== Aucubin ==

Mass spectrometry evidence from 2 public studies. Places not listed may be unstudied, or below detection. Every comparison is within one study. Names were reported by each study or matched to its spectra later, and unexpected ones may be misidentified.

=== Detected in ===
• leaf (Plantago lanceolata) — 1 study
• stem (Vitex negundo) — 1 study

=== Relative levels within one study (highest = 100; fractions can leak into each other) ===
• Vitex negundo: stem 100, leaf 10, flower 1

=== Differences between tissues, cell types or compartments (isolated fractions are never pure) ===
• flower vs stem [Vitex negundo]: 110x lower (n=3)
• flower vs leaf [Vitex negundo]: 9.5x lower (n=3)